## Striatal metabolites in the IDPN tic disorder model of juvenile male Wistar rats

For a week, juvenile male Wistar rats received daily intraperitoneal 3,3'-iminodipropionitrile (IDPN) or saline, after which the striatum was dissected and measured by targeted LC-MS/MS. IDPN is a neurotoxic nitrile that produces repetitive head movements and stereotypy in rodents and serves as an experimental model of tic disorder. The striatum is the input nucleus of the basal ganglia and a central part of the circuit linked to tics.

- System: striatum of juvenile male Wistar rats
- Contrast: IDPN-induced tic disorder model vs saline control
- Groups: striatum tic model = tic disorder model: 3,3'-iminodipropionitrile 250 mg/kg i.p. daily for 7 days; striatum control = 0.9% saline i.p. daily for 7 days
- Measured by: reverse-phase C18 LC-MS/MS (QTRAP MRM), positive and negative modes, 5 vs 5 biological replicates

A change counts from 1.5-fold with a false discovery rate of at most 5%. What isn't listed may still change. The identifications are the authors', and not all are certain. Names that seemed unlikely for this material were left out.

Of 52 compounds tested, 4 were higher and none lower in “striatum tic model” than in “striatum control”.

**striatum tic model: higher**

| molecule | fold | same direction in | q |
| --- | --- | --- | --- |
| Progesterone | 4.7-fold | 5/5 | 0.004 |
| Deoxycorticosterone | 3.3-fold | 5/5 | 0.02 |
| 11-Dehydrocorticosterone | 2.6-fold | 5/5 | 0.004 |
| Corticosterone | 2.4-fold | 5/5 | 0.02 |

All four raised compounds belong to the corticosterone synthesis pathway, running from progesterone through deoxycorticosterone to corticosterone and 11-dehydrocorticosterone. These steroids are produced mainly by the adrenal gland, so their rise in brain tissue may reflect a systemic stress or toxicity response rather than a striatum-specific change.